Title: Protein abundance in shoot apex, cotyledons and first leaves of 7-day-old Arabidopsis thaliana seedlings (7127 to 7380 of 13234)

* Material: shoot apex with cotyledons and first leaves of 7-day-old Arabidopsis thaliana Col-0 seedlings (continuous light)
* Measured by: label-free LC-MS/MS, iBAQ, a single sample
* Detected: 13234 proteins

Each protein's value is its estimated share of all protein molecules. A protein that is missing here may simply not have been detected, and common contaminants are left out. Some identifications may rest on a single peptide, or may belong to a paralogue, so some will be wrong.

7127. Pentatricopeptide repeat-containing protein At5g18950 (At5g18950) | 4.1 ppm
7128. Uncharacterized protein AT4g17940 (At4g17940) | 4.1 ppm
7129. ATP-citrate synthase alpha chain protein 2 (ACLA-2) | 4.1 ppm
7130. Filament-like plant protein 1 (FPP1) | 4.1 ppm
7131. Putative UDP-glucuronate:xylan alpha-glucuronosyltransferase 3 (GUX3) | 4.1 ppm
7132. 3-hydroxyisobutyryl-CoA hydrolase-like protein 1, mitochondrial (At3g60510) | 4.1 ppm
7133. Amino-terminal region of chorein (At3g20720) | 4.1 ppm
7134. Phospholipase-like protein (PEARLI 4) family protein (At4g38550) | 4.1 ppm
7135. RNA polymerase II C-terminal domain phosphatase-like 2 (CPL2) | 4.1 ppm
7136. Protein HASTY 1 (HST1) | 4.1 ppm
7137. Zinc finger CCCH domain-containing protein 46 (At3g51950) | 4.1 ppm
7138. Protein kinase domain-containing protein (At2g31800) | 4.1 ppm
7139. Expansin-like A2 (EXLA2) | 4.1 ppm
7140. (thale cress) hypothetical protein (At1g56420) | 4.1 ppm
7141. 3-ketoacyl-CoA synthase 2 (KCS2) | 4.1 ppm
7142. RNA-binding (RRM/RBD/RNP motifs) family protein (At3g13700) | 4.1 ppm
7143. N-alpha-acetyltransferase MAK3 (MAK3) | 4.1 ppm
7144. GBF-interacting protein 1 N-terminal domain-containing protein (At3g13990) | 4.1 ppm
7145. CBL-interacting serine/threonine-protein kinase 12 (CIPK12) | 4.1 ppm
7146. GDSL esterase/lipase At1g28570 (At1g28570) | 4.1 ppm
7147. Autophagy-related protein 18a (ATG18A) | 4.1 ppm
7148. Uncharacterized protein At2g46560 (At2g46560) | 4.1 ppm
7149. E3 ubiquitin-protein ligase PRT1 (PRT1) | 4.1 ppm
7150. Beta-1,4-xylosyltransferase IRX14 (IRX14) | 4.1 ppm
7151. Protein N-terminal glutamine amidohydrolase (NTAQ1) | 4.1 ppm
7152. BTB/POZ domain-containing protein At1g67900 (At1g67900) | 4.1 ppm
7153. Zinc finger transcription factor YY1 (YY1) | 4.1 ppm
7154. (thale cress) hypothetical protein (At4g28990) | 4.1 ppm
7155. Protein FAR-RED ELONGATED HYPOCOTYL 3 (FHY3) | 4.1 ppm
7156. At2g03350 (At2g03350) | 4.1 ppm
7157. Endo-1,4-beta-xylanase 1 (XYN1) | 4.1 ppm
7158. Ubiquitin-like superfamily protein (At5g25270) | 4.1 ppm
7159. (thale cress) hypothetical protein (At1g14340) | 4.1 ppm
7160. Uncharacterized protein (At2g17300) | 4.1 ppm
7161. V-SNARE coiled-coil homology domain-containing protein (At5g05570) | 4.1 ppm
7162. AT4g30750/T10C21_100 (At4g30750) | 4.1 ppm
7163. Casein kinase 1-like protein 11 (CKL11) | 4.1 ppm
7164. Uncharacterized protein (At2g35736) | 4.1 ppm
7165. PTI1-like tyrosine-protein kinase 3 (PTI13) | 4.1 ppm
7166. Putative RNA polymerase II subunit B1 CTD phosphatase RPAP2 homolog (At5g26760) | 4.1 ppm
7167. Coumaroyl-CoA:anthocyanidin 3-O-glucoside-6''-O-coumaroyltransferase 1 (3AT1) | 4.1 ppm
7168. Expansin-A10 (EXPA10) | 4.1 ppm
7169. U-box domain-containing protein 44 (PUB44) | 4.1 ppm
7170. POLA3 | 4.1 ppm
7171. Putative fucosyltransferase-like protein (FUT12) | 4.1 ppm
7172. Myosin-14 (XI-H) | 4.1 ppm
7173. Zinc-finger homeodomain protein 9 (ZHD9) | 4.1 ppm
7174. Bifunctional nuclease 2 (BBD2) | 4.1 ppm
7175. S-adenosyl-L-methionine-dependent methyltransferases superfamily protein (At5g40830) | 4.1 ppm
7176. AT5G09840 | 4.1 ppm
7177. SEC-C motif protein (At3g04950) | 4.1 ppm
7178. Protein CROWDED NUCLEI 2 (CRWN2) | 4.1 ppm
7179. (thale cress) hypothetical protein (At4g08690) | 4.1 ppm
7180. GYF domain-containing protein (At1g24300) | 4.1 ppm
7181. Thioredoxin-like protein YLS8 (YLS8) | 4.1 ppm
7182. Protein PLASTID MOVEMENT IMPAIRED 1-RELATED 1 (PMIR1) | 4.1 ppm
7183. Interactor of constitutive active ROPs 1 (ICR1) | 4.1 ppm
7184. ATG8-interacting protein 1 (ATI1) | 4.1 ppm
7185. Uncharacterized protein (At5g23510) | 4.1 ppm
7186. Brefeldin A-inhibited guanine nucleotide-exchange protein 1 (BIG1) | 4.1 ppm
7187. Inactive beta-amylase 9 (BAM9) | 4.1 ppm
7188. At2g27140 (At2g27140) | 4.1 ppm
7189. Protein kinase like protein (At3g25840) | 4 ppm
7190. Mediator of RNA polymerase II transcription subunit 10b (MED10B) | 4 ppm
7191. Protein PHOX1 (PHOX1) | 4 ppm
7192. Histidine-tRNA ligase (At3g10250) | 4 ppm
7193. Pentatricopeptide repeat-containing protein At5g04780, mitochondrial (PCMP-H16) | 4 ppm
7194. Homeobox-leucine zipper protein ANTHOCYANINLESS 2 (ANL2) | 4 ppm
7195. Zinc finger CCCH domain-containing protein 53 (At5g07060) | 4 ppm
7196. Probable sphingolipid transporter spinster homolog 2 (At5g64500) | 4 ppm
7197. Probable UDP-N-acetylglucosamine--peptide N-acetylglucosaminyltransferase SPINDLY (SPY) | 4 ppm
7198. Sphinganine C4-monooxygenase 2 (SBH2) | 4 ppm
7199. E3 ubiquitin-protein ligase JMJ24 (JMJ24) | 4 ppm
7200. (thale cress) hypothetical protein (At3g12210) | 4 ppm
7201. Glucomannan 4-beta-mannosyltransferase 2 (CSLA2) | 4 ppm
7202. Small ribosomal subunit protein uS9y (RPS16B) | 4 ppm
7203. Internal alternative NAD(P)H-ubiquinone oxidoreductase A2, mitochondrial (NDA2) | 4 ppm
7204. GDSL esterase/lipase (At1g11320) | 4 ppm
7205. Chitin elicitor receptor kinase 1 (CERK1) | 4 ppm
7206. non-specific serine/threonine protein kinase (At3g26700) | 4 ppm
7207. HVA22-like protein c (HVA22C) | 4 ppm
7208. Protein root UVB sensitive 2, chloroplastic (RUS2) | 4 ppm
7209. Protein virilizer homolog (VIR) | 4 ppm
7210. PRA1 family protein D (PRA1D) | 4 ppm
7211. Cyclin-H1-1 (CYCH1-1) | 4 ppm
7212. ECT11 | 4 ppm
7213. Protein ABCI12, chloroplastic (ABCI12) | 4 ppm
7214. Calcium-dependent protein kinase 8 (CPK8) | 4 ppm
7215. Calcium-dependent protein kinase 9 (CPK9) | 4 ppm
7216. Probable glycosyltransferase STELLO1 (STL1) | 4 ppm
7217. 2-oxoglutarate (2OG) and Fe(II)-dependent oxygenase superfamily protein (At3g46490) | 4 ppm
7218. Actin-related protein 3 (ARP3) | 4 ppm
7219. Uncharacterized protein At5g59610 (At5g59610) | 4 ppm
7220. Protein EARLY STARVATION 1, chloroplastic (ESV1) | 4 ppm
7221. Syntaxin-81 (SYP81) | 4 ppm
7222. Cytochrome c oxidase, subunit Vib family protein (At5g58005) | 4 ppm
7223. At5g48680 (At5g48680) | 4 ppm
7224. Lysine-specific demethylase JMJ21 (JMJ21) | 4 ppm
7225. PYK10-binding protein 2 (PBP2) | 4 ppm
7226. Probable sodium/metabolite cotransporter BASS6, chloroplastic (BASS6) | 4 ppm
7227. Quinoprotein amine dehydrogenase, beta chain-like RIC1-like guanyl-nucleotide exchange factor (At3g61480) | 4 ppm
7228. Protein LONG AFTER FAR-RED 3 (LAF3) | 4 ppm
7229. CBL-interacting serine/threonine-protein kinase 23 (CIPK23) | 4 ppm
7230. At3g27610 (At3g27610) | 4 ppm
7231. AT5G01430 | 4 ppm
7232. Berberine bridge enzyme-like 22 (FAD-OXR) | 4 ppm
7233. Protein BLISTER (BLI) | 4 ppm
7234. At3g55605 (At3g55605) | 4 ppm
7235. Nuclear pore complex protein NUP35 (NUP35) | 4 ppm
7236. At4g25660 (At4g25660) | 4 ppm
7237. UPF0496 protein At2g18630 (At2g18630) | 4 ppm
7238. AT1G50120 | 4 ppm
7239. Ribosomal protein L12/ ATP-dependent Clp protease adaptor protein ClpS family protein (At3g06040) | 4 ppm
7240. Asparagine--tRNA ligase, cytoplasmic 2 (SYNC2) | 4 ppm
7241. CDP-diacylglycerol--inositol 3-phosphatidyltransferase 1 (PIS1) | 4 ppm
7242. ESP4 | 4 ppm
7243. AT5G22460 | 4 ppm
7244. Protein BYPASS1-LIKE (B1L) | 4 ppm
7245. Protein kinase domain-containing protein (At5g63410) | 4 ppm
7246. Calcineurin-binding protein 1 (CABIN1) | 4 ppm
7247. Oligopeptide transporter 6 (OPT6) | 4 ppm
7248. Translation initiation factor IF3-1, mitochondrial (IF3-1) | 3.9 ppm
7249. GEM-like protein 5 (At5g13200) | 3.9 ppm
7250. AT1G79970 protein (At1g79970) | 3.9 ppm
7251. Myb-like domain-containing protein (At3g07565) | 3.9 ppm
7252. AT4g39900/T5J17_70 (At4g39900) | 3.9 ppm
7253. Putative cytochrome P450 (At1g75130) | 3.9 ppm
7254. Uncharacterized protein At2g24330 (At2g24330) | 3.9 ppm
7255. Vesicle transport v-SNARE 12 (VTI12) | 3.9 ppm
7256. DEAD-box ATP-dependent RNA helicase 36 (RH36) | 3.9 ppm
7257. Uncharacterized protein (At1g15230) | 3.9 ppm
7258. ASCH domain-containing protein (At3g03320) | 3.9 ppm
7259. Zinc finger CCCH domain-containing protein 12 (At1g32360) | 3.9 ppm
7260. Agenet domain-containing protein (At5g52070) | 3.9 ppm
7261. CLP protease regulatory subunit CLPX2, mitochondrial (CLPX2) | 3.9 ppm
7262. Protein arginine methyltransferase NDUFAF7 (At1g04900) | 3.9 ppm
7263. Iron-sulfur cluster co-chaperone protein HscB homolog (HSCB) | 3.9 ppm
7264. E3 ubiquitin-protein ligase UPL1 (UPL1) | 3.9 ppm
7265. Serine/threonine-protein kinase GRIK2 (GRIK2) | 3.9 ppm
7266. Squalene epoxidase 5 (SQE5) | 3.9 ppm
7267. Putative casein kinase (At3g03940) | 3.9 ppm
7268. Pentatricopeptide repeat-containing protein At3g29230 (PCMP-E27) | 3.9 ppm
7269. (thale cress) hypothetical protein (At1g21090) | 3.9 ppm
7270. Uncharacterized protein At4g26450 (At4g26450) | 3.9 ppm
7271. Translation initiation factor IF-2, mitochondrial (At4g11160) | 3.9 ppm
7272. AT5G17930 | 3.9 ppm
7273. Mitotic spindle checkpoint protein MAD1 (MAD1) | 3.9 ppm
7274. Polycomb group protein FERTILIZATION-INDEPENDENT ENDOSPERM (FIE) | 3.9 ppm
7275. (thale cress) hypothetical protein (At1g66900) | 3.9 ppm
7276. Sister chromatid cohesion protein PDS5 homolog E (PDS5E) | 3.9 ppm
7277. Axial regulator YABBY 5 (YAB5) | 3.9 ppm
7278. High mobility group B protein 7 (HMGB7) | 3.9 ppm
7279. Uncharacterized protein (At5g61330) | 3.9 ppm
7280. ABC transporter C family member 4 (ABCC4) | 3.9 ppm
7281. WD repeat protein (At1g71780) | 3.9 ppm
7282. F5O8.30 protein (At1g23750) | 3.9 ppm
7283. Tubulin alpha-6 chain (TUBA6) | 3.9 ppm
7284. Expressed protein (At2g36410) | 3.9 ppm
7285. Pre-mRNA-splicing factor ATP-dependent RNA helicase DEAH10 (RID1) | 3.9 ppm
7286. (thale cress) hypothetical protein (At1g04780) | 3.9 ppm
7287. WRKY transcription factor 1 (WRKY1) | 3.9 ppm
7288. AT-hook motif nuclear-localized protein 12 (AHL12) | 3.9 ppm
7289. Alcohol dehydrogenase-like 3 (At1g32780) | 3.9 ppm
7290. Trimethylguanosine synthase (DUF707) (At2g28310) | 3.9 ppm
7291. S-adenosyl-L-methionine-dependent methyltransferases superfamily protein (At5g63100) | 3.9 ppm
7292. Probable inactive beta-glucosidase 25 (BGLU25) | 3.8 ppm
7293. Transmembrane/coiled-coil protein (DUF726) (At2g18100) | 3.8 ppm
7294. ATP-dependent DNA helicase 2 subunit KU80 (KU80) | 3.8 ppm
7295. Tetratricopeptide repeat (TPR)-like superfamily protein (At5g37590) | 3.8 ppm
7296. 5'-nucleotidase (At2g38680) | 3.8 ppm
7297. Abscisic acid receptor PYL2 (PYL2) | 3.8 ppm
7298. Beta-hexosaminidase 2 (HEXO2) | 3.8 ppm
7299. Carbohydrate-binding X8 domain-containing protein (At1g26450) | 3.8 ppm
7300. Vacuolar protein sorting-associated protein 35B (VPS35B) | 3.8 ppm
7301. Exocyst complex component EXO70B1 (EXO70B1) | 3.8 ppm
7302. Translocation protein SEC62 (At3g20920) | 3.8 ppm
7303. E3 ubiquitin-protein ligase RGLG1 (RGLG1) | 3.8 ppm
7304. Dual specificity protein kinase YAK1 homolog (YAK1) | 3.8 ppm
7305. CBS domain-containing protein CBSX6 (CBSX6) | 3.8 ppm
7306. Endochitinase EP3 (EP3) | 3.8 ppm
7307. AT5G17270 | 3.8 ppm
7308. (thale cress) hypothetical protein (At5g04550) | 3.8 ppm
7309. WPP domain-interacting tail-anchored protein 2 (WIT2) | 3.8 ppm
7310. Small ribosomal subunit protein uS15c (At1g15810) | 3.8 ppm
7311. Snurportin-1 (At4g24880) | 3.8 ppm
7312. ceramide glucosyltransferase (At2g19880) | 3.8 ppm
7313. Protein kinase superfamily protein (At1g48210) | 3.8 ppm
7314. ASI1-immunoprecipitated protein 3 (AIPP3) | 3.8 ppm
7315. Histone-lysine N-methyltransferase ATXR3 (ATXR3) | 3.8 ppm
7316. Serine/threonine protein phosphatase 2A 57 kDa regulatory subunit B' beta isoform (B'BETA) | 3.8 ppm
7317. 3'-5' exonuclease domain-containing protein / K homology domain-containing protein / KH domain-containing protein (At2g25910) | 3.8 ppm
7318. Protein TONNEAU 1b (TON1B) | 3.8 ppm
7319. AT3g52570/F22O6_50 (At3g52570) | 3.8 ppm
7320. Restriction endonuclease, type II-like superfamily protein (At1g67660) | 3.8 ppm
7321. Transducin/WD40 repeat-like superfamily protein (At3g45620) | 3.8 ppm
7322. Xyloglucan endotransglucosylase/hydrolase protein 19 (XTH19) | 3.8 ppm
7323. AT5G06440 protein (At5g06440) | 3.8 ppm
7324. Endoglucanase 6 (At1g64390) | 3.8 ppm
7325. Small RNA 2'-O-methyltransferase (HEN1) | 3.8 ppm
7326. Probable thiol methyltransferase 2 (HOL3) | 3.8 ppm
7327. Protein HGH1 homolog (At1g14300) | 3.8 ppm
7328. ATP synthase subunit a-1 (ATP6-1) | 3.8 ppm
7329. (thale cress) hypothetical protein (At5g25280) | 3.8 ppm
7330. Phospholipid-transporting ATPase 3 (ALA3) | 3.8 ppm
7331. Glyoxal oxidase-related protein (At1g14430) | 3.8 ppm
7332. SKP1-like protein 21 (ASK21) | 3.8 ppm
7333. Shaggy-related protein kinase kappa (ASK10) | 3.8 ppm
7334. Small nuclear ribonucleoprotein E (At4g30330) | 3.8 ppm
7335. Protein LIGHT-DEPENDENT SHORT HYPOCOTYLS 6 (LSH6) | 3.8 ppm
7336. Phospholipase-like protein (PEARLI 4) family protein (At2g20950) | 3.8 ppm
7337. (thale cress) hypothetical protein (At1g80890) | 3.8 ppm
7338. Elongation factor P (EF-P) family protein (At4g26310) | 3.8 ppm
7339. Ribonuclease H2 subunit A (At2g25100) | 3.8 ppm
7340. Vacuolar protein sorting-associated protein 55 homolog (At1g32410) | 3.8 ppm
7341. Transcription factor ALC (ALC) | 3.8 ppm
7342. (thale cress) hypothetical protein (At5g09960) | 3.8 ppm
7343. DNA-directed RNA polymerase IV subunit 1 (NRPD1) | 3.8 ppm
7344. Protein RER1A (RER1A) | 3.8 ppm
7345. Mitochondrial inner membrane protease subunit 2 (At3g08980) | 3.8 ppm
7346. Monooxygenase 2 (MO2) | 3.8 ppm
7347. bZIP transcription factor 29 (BZIP29) | 3.8 ppm
7348. DNA (cytosine-5)-methyltransferase CMT3 (CMT3) | 3.7 ppm
7349. 12-oxophytodienoate reductase 2 (OPR2) | 3.7 ppm
7350. UDP-rhamnose/UDP-galactose transporter 1 (URGT1) | 3.7 ppm
7351. O-fucosyltransferase 31 (OFUT31) | 3.7 ppm
7352. Subtilisin-like protease SBT2.2 (SBT2.2) | 3.7 ppm
7353. GTPase LSG1-1 (LSG1-1) | 3.7 ppm
7354. Chaperone protein dnaJ 16 (ATJ16) | 3.7 ppm
7355. Guanine nucleotide-binding protein subunit gamma 1 (GG1) | 3.7 ppm
7356. D-aminoacyl-tRNA deacylase (At4g18460) | 3.7 ppm
7357. At1g01640 (At3g01790) | 3.7 ppm
7358. Serine/threonine-protein kinase EDR1 (EDR1) | 3.7 ppm
7359. Probable LRR receptor-like serine/threonine-protein kinase At5g10290 (At5g10290) | 3.7 ppm
7360. TLP-3 (At1g75030) | 3.7 ppm
7361. At5g09540 (At5g09540) | 3.7 ppm
7362. UDP-D-xylose:L-fucose alpha-1,3-D-xylosyltransferase MGP4 (MGP4) | 3.7 ppm
7363. PfkB-like carbohydrate kinase family protein (At5g43910) | 3.7 ppm
7364. Avr9/Cf-9 rapidly elicited protein (At1g32928) | 3.7 ppm
7365. Uncharacterized protein At4g14342 (At4g14342) | 3.7 ppm
7366. Embryo defective 1703 (At3g61780) | 3.7 ppm
7367. BRCC36A | 3.7 ppm
7368. Pentatricopeptide repeat-containing protein DWY1, chloroplastic (DYW1) | 3.7 ppm
7369. AT5G43400 | 3.7 ppm
7370. Methionine aminopeptidase 2A (MAP2A) | 3.7 ppm
7371. UDP-glycosyltransferase 71D1 (UGT71D1) | 3.7 ppm
7372. Zinc finger AN1 and C2H2 domain-containing stress-associated protein 11 (SAP11) | 3.7 ppm
7373. Large ribosomal subunit protein uL22c (At1g52370) | 3.7 ppm
7374. DNA-directed RNA polymerases IV and V subunit 2 (NRPD2) | 3.7 ppm
7375. Alpha/beta-Hydrolases superfamily protein (At2g03140) | 3.7 ppm
7376. AT1G77420 | 3.7 ppm
7377. RAD9 (At3g05480) | 3.7 ppm
7378. E3 SUMO-protein ligase SIZ1 (SIZ1) | 3.7 ppm
7379. Extradiol ring-cleavage dioxygenase (LIGB) | 3.7 ppm
7380. Centromere/kinetochore protein zw10 homolog (ZW10) | 3.7 ppm